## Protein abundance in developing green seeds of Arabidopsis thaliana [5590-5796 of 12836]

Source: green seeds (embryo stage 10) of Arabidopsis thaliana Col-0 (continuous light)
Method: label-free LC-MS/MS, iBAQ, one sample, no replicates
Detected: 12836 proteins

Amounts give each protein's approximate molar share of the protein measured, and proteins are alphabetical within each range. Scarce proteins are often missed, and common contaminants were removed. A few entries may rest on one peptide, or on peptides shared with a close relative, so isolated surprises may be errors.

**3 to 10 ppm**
4CLL5, Peroxisomal OPC-8:0-CoA ligase 1 [Q84P21]
AAP3, Amino acid permease 3 [Q39134]
ABC1, Protein ABC transporter 1, mitochondrial [Q9SBB2]
ABC1K1, Protein ACTIVITY OF BC1 COMPLEX KINASE 1, chloroplastic [Q8RWG1]
AHL14, AT-hook motif nuclear-localized protein 14 [A1L4X7]
AHL19, AT-hook motif nuclear-localized protein 19 [Q9SR17]
AHL25, AT-hook motif nuclear-localized protein 25 [Q6DBQ1]
ALF4, Aberrant root formation protein 4 [Q84VX3]
ANN6, Annexin D6 [Q9LX08]
AP3BA, AP3-complex subunit beta-A [Q9M2T1]
APUM24, Pumilio homolog 24 [Q9LRZ3]
ARAC7, Rac-like GTP-binding protein ARAC7 [O82480]
ARID4, AT-rich interactive domain-containing protein 4 [Q6NQ79]
ARPC1A, Actin-related protein 2/3 complex subunit 1A [O80856]
At1g02870, Nucleolar protein 16 [AT1G02870]
At1g02890, AAA+ ATPase domain-containing protein [AT1G02890]
AT1G07030
At1g15860, Defective in cullin neddylation protein [AT1G15860]
At1g16520, (thale cress) hypothetical protein [AT1G16520]
At1g19240, T29M8.11 [AT1G19240]
At1g20770, Vacuolar ATPase assembly protein VMA22 [AT1G20770]
At1g27430, GYF domain-containing protein [AT1G27430]
At1g28150, UPF0426 protein At1g28150, chloroplastic [Q9FZ89]
At1g31130, Polyadenylate-binding protein 1-B-binding protein [AT1G31130]
At1g50570, At1g50570 [AT1G50570]
At1g51240, F11M15.10 protein [AT1G51240]
At1g52420, (thale cress) hypothetical protein [AT1G52420]
At1g56415, Thionin-like protein [AT1G56415]
At1g56420, (thale cress) hypothetical protein [AT1G56420]
At1g56440, TPR5 [AT1G56440]
AT1G61990
At1g66520, Methionyl-tRNA formyltransferase, mitochondrial [AT1G66520]
At1g67420, Zn-dependent exopeptidases superfamily protein [AT1G67420]
At1g72170, MICOS complex subunit Mic10 [AT1G72170]
AT1G77420
At2g01460, P-loop containing nucleoside triphosphate hydrolases superfamily protein [AT2G01460]
At2g18245, Alpha/beta-Hydrolases superfamily protein [AT2G18245]
At2g21385, Uncharacterized protein [AT2G21385]
At2g21510, DNAJ heat shock N-terminal domain-containing protein [AT2G21510]
At2g21590, Probable glucose-1-phosphate adenylyltransferase large subunit, chloroplastic [Q9SIK1]
At2g26780, ARM repeat superfamily protein [AT2G26780]
At2g26810, Methyltransferase family protein [AT2G26810]
At2g27290, At2g27290 [AT2G27290]
At2g30105, LRR repeats and ubiquitin-like domain-containing protein At2g30105 [P0C895]
At2g40980, At2g40980 [AT2G40980]
At2g42320, Uncharacterized protein At2g42320 [AT2G42320]
At2g42860, Expressed protein [AT2G42860]
At3g04010, glucan endo-1,3-beta-D-glucosidase [AT3G04010]
AT3G06670
At3g07568, (thale cress) hypothetical protein [AT3G07568]
At3g09570, Lung seven transmembrane receptor family protein [AT3G09570]
At3g10570, Putative cytochrome p450 [AT3G10570]
At3g12640, RNA binding (RRM/RBD/RNP motifs) family protein [AT3G12640]
At3g18760, Translation elongation factor EF1B/ribosomal protein S6 family protein [AT3G18760]
At3g20800, Cell differentiation protein RCD1 homolog [AT3G20800]
At3g24510, Defensin-like protein 259 [Q9LV55]
At3g27325, GPI inositol-deacylase [AT3G27325]
At3g29635, Anthocyanin acyltransferase-like protein [AT3G29635]
At3g47940, (thale cress) hypothetical protein [AT3G47940]
At3g51100, Altered inheritance of mitochondria protein [AT3G51100]
At3g62240, Putative zinc-finger protein [AT3G62240]
At4g11060, Single-stranded DNA-binding protein, mitochondrial [Q84J78]
At4g11270, Uncharacterized protein At4g11270 [AT4G11270]
At4g13550, Uncharacterized protein At4g13550 [AT4G13550]
At4g16510, YbaK/aminoacyl-tRNA synthetase-associated domain-containing protein [AT4G16510]
At4g16765, 2-oxoglutarate (2OG) and Fe(II)-dependent oxygenase superfamily protein [AT4G16765]
At4g24270, RRM domain-containing protein [AT4G24270]
At4g26210, Copia-like retroelement pol polyprotein [AT4G26210]
At4g32610, Copper ion binding protein [AT4G32610]
AT4G38500
At4g38650, GH10 domain-containing protein [AT4G38650]
At5g07260, START domain-containing protein [AT5G07260]
At5g12190, Splicing factor 3B subunit 6-like protein [Q9FMP4]
At5g15270, RNA-binding KH domain-containing protein [AT5G15270]
At5g16870, peptidyl-tRNA hydrolase [AT5G16870]
At5g24750, UDP-glycosyltransferase superfamily protein [AT5G24750]
At5g24940, Probable protein phosphatase 2C 71 [Q4PSE8]
At5g25590, Uncharacterized protein [AT5G25590]
At5g27390, PsbP C-terminal domain-containing protein [AT5G27390]
At5g27760, (thale cress) hypothetical protein [AT5G27760]
At5g27990, Pre-rRNA-processing protein TSR2 [AT5G27990]
At5g41330, BTB/POZ domain-containing protein At5g41330 [Q9FN67]
At5g53650, Transmembrane protein [AT5G53650]
At5g53800, Uncharacterized protein [AT5G53800]
At5g60720, Uncharacterized protein [AT5G60720]
At5g61530, Uncharacterized Rho GTPase-activating protein At5g61530 [Q3E875]
At5g62140, Uncharacterized protein At5g62140 [AT5G62140]
At5g63670, Transcription elongation factor SPT4 homolog 2 [Q94C60]
At5g63700, Uncharacterized protein [AT5G63700]
At5g65205, AT5g10050/T31P16_40 [AT5G65205]
At5g66810, CTLH domain-containing protein [AT5G66810]
ATEXO70D2 [AT1G54090]
ATG4A, Cysteine protease ATG4a [Q8S929]
ATG6, Beclin-1-like protein [Q9M367]
ATG8F, Autophagy-related protein 8f [Q8VYK7]
BCAT1, Branched-chain-amino-acid aminotransferase 1, mitochondrial [Q93Y32]
CALS3, Callose synthase 3 [Q9LXT9]
CDKD-2, Cyclin-dependent kinase D-2 [Q9C9M7]
CENH3, Histone H3-like centromeric protein CENH3 [Q8RVQ9]
CID7, Polyadenylate-binding protein-interacting protein 7 [O64843]
CKL12, Casein kinase 1-like protein 12 [Q8VYK9]
CLS, Cardiolipin synthase (CMP-forming) [Q93YW7]
COIL, Coilin [Q8RWK8]
COQ5, 2-methoxy-6-polyprenyl-1,4-benzoquinol methylase, mitochondrial [Q9LVC8]
CPK1, Calcium-dependent protein kinase 1 [Q06850]
CXE20, Carboxylesterase 20 [Q9LVB8]
CYP81D1, Cytochrome P450 81D1 [Q9FG65]
CYP86A1, Cytochrome P450 86A1 [P48422]
DER1, Derlin-1 [Q8VZU9]
DGK5, Diacylglycerol kinase 5 [Q9C5E5]
DHFS, Dihydrofolate synthetase [F4JYE9]
DIR15, Dirigent protein 15 [F4JUF8]
DTX10, Protein DETOXIFICATION 10 [Q8VYL8]
EDA2, Probable serine protease EDA2 [Q1PF50]
ELF5, Protein EARLY FLOWERING 5 [Q9LV14]
ENODL1, Early nodulin-like protein 1 [Q9FN39]
EP3, Endochitinase EP3 [Q9M2U5]
EXPA9, Expansin-A9 [Q9LZ99]
FC1, Ferrochelatase-1, chloroplastic/mitochondrial [P42043]
FIGL1, ATPase family AAA domain-containing protein FIGL1 [F4JEX5]
FKBP18, Peptidyl-prolyl cis-trans isomerase FKBP18, chloroplastic [Q9LM71]
FTRA2, Ferredoxin-thioredoxin reductase subunit A2, chloroplastic [Q8LBP6]
GALT6, Hydroxyproline O-galactosyltransferase GALT6 [Q9LV16]
GAPCP2, Glyceraldehyde-3-phosphate dehydrogenase GAPCP2, chloroplastic [Q5E924]
GBF3, G-box-binding factor 3 [P42776]
GC1, Epimerase family protein SDR39U1 homolog, chloroplastic [Q9SJU9]
GHS1 [AT3G27160]
GLCNAC1PUT2, UDP-N-acetylglucosamine diphosphorylase 2 [O64765]
GLO3, Peroxisomal (S)-2-hydroxyacid oxidase GLO3 [Q24JJ8]
GULLO1, Probable L-gulonolactone oxidase 1 [Q9C614]
GUX3, Putative UDP-glucuronate:xylan alpha-glucuronosyltransferase 3 [Q8W4A7]
GXM3, Glucuronoxylan 4-O-methyltransferase 3 [Q9LQ32]
HAB1, Protein phosphatase 2C 16 [Q9CAJ0]
HDA2, Histone deacetylase 2 [Q944K3]
HPCA1, Leucine-rich repeat receptor protein kinase HPCA1 [Q8GZ99]
INT2, Probable inositol transporter 2 [Q9C757]
KIN14B, Kinesin-like protein KIN-14B [Q9FKP4]
LCR18, Putative defensin-like protein 184 [P82732]
LIP1, Lipoyl synthase, mitochondrial [Q9ZWT1]
LOG8, Cytokinin riboside 5'-monophosphate phosphoribohydrolase LOG8 [Q84MC2]
LSG1-2, GTPase LSG1-2 [Q9SJF1]
MCTP6, Multiple C2 domain and transmembrane region protein 6 [Q9SKA3]
MDC12.19, Protein GET4 [Q6GKV1]
MED25, Mediator of RNA polymerase II transcription subunit 25 [Q7XYY2]
MOS1, Protein MODIFIER OF SNC1 1 [Q9SB63]
MRS2-2, Magnesium transporter MRS2-2 [Q9FLG2]
NAC056, NAC transcription factor 56 [Q9LD44]
NAT12, Nucleobase-ascorbate transporter 12 [Q3E7D0]
NERD, Zinc finger CCCH domain-containing protein 19 [Q9SIV5]
NGA1, B3 domain-containing transcription factor NGA1 [O82799]
NPC3, Non-specific phospholipase C3 [Q9SRQ6]
NRPD3B, DNA-directed RNA polymerases IV and V subunit 3B [Q39212]
NUDT16, Nudix hydrolase 16, mitochondrial [Q9LHK1]
OBAP1B, Oil body-associated protein 1B [Q8GWR2]
OPT7, Oligopeptide transporter 7 [O82485]
PCO1, Plant cysteine oxidase 1 [Q9LXG9]
PDF1A, Peptide deformylase 1A, chloroplastic/mitochondrial [Q9FV53]
PDF2, Homeobox-leucine zipper protein PROTODERMAL FACTOR 2 [Q93V99]
PDPK1, 3-phosphoinositide-dependent protein kinase 1 [Q9XF67]
PEX6, Peroxisomal ATPase PEX6 [Q8RY16]
PLIM2A, LIM domain-containing protein PLIM2a [O80839]
PNM1, Small ribosomal subunit protein mL104 (rPPR9) [Q9FME4]
POLD2, DNA polymerase delta small subunit [O48520]
PP2A5, Serine/threonine-protein phosphatase PP2A-5 catalytic subunit [O04951]
PTI13, PTI1-like tyrosine-protein kinase 3 [B9DFG5]
PUB62, U-box domain-containing protein 62 [Q6DBN5]
PUX2, Plant UBX domain-containing protein 2 [Q9ZU93]
PYL1, Abscisic acid receptor PYL1 [Q8VZS8]
RAF20, RAF-like serine/threonine-protein kinase 20 [Q9SAJ2]
RAR1, Cysteine and histidine-rich domain-containing protein RAR1 [Q9SE33]
RBL, Protein RBL [Q5E915]
RDM4, RNA-directed DNA methylation 4 [Q8GYP3]
REC3, Protein REDUCED CHLOROPLAST COVERAGE 3 [F4HZK4]
REM16, B3 domain-containing protein REM16 [Q8RYD1]
RP1, Pyruvate, phosphate dikinase regulatory protein 1, chloroplastic [O49562]
RPT4B, 26S proteasome regulatory subunit S10B homolog B [Q9MAK9]
SAP11, Zinc finger AN1 and C2H2 domain-containing stress-associated protein 11 [Q8VZ42]
SCC3, Sister-chromatid cohesion protein 3 [O82265]
SEP1, Developmental protein SEPALLATA 1 [P29382]
SHH2, Protein SAWADEE HOMEODOMAIN HOMOLOG 2 [Q8RWJ7]
SOT17, Cytosolic sulfotransferase 17 [Q9FZ80]
SQS1, Squalene synthase 1 [P53799]
STP7, Sugar transport protein 7 [O04249]
STR4A, Rhodanese-like domain-containing protein 4A, chloroplastic [Q56XR7]
STY13, Serine/threonine-protein kinase STY13 [Q9ZQ31]
SUN3, SUN domain-containing protein 3 [F4I316]
SUVH9, Histone-lysine N-methyltransferase family member SUVH9 [Q9T0G7]
SWI3D, SWI/SNF complex subunit SWI3D [Q8VY05]
SYP21, Syntaxin-21 [Q39233]
TAF9, Transcription initiation factor TFIID subunit 9 [Q9SYH2]
TCP8, Transcription factor TCP8 [Q9C518]
TGA6, Transcription factor TGA6 [Q39140]
THO6, THO complex subunit 6 [Q8L4M1]
TIC, Protein TIME FOR COFFEE [Q94KE2]
TRO, Protein TRAUCO [Q9C8J7]
UGT73C2, UDP-glycosyltransferase 73C2 [Q9ZQ98]
URH1, Uridine nucleosidase 1 [Q9SJM7]
UTR6, CMP-sialic acid transporter 3 [Q9C5H6]
VAMP722, Vesicle-associated membrane protein 722 [P47192]
VIP5, Protein RTF1 homolog [Q9C950]
VLN5, Villin-5 [Q9LVC6]
VTI11, Vesicle transport v-SNARE 11 [Q9SEL6]
WIN2, Probable protein phosphatase 2C 59 [Q8RXV3]
XI-K, Myosin-17 [F4K5J1]
YBEY, Endoribonuclease YBEY, chloroplastic [Q8L5Z4]
YCF37 [AT2G23670]
ZHD5, Zinc-finger homeodomain protein 5 [Q9FRL5]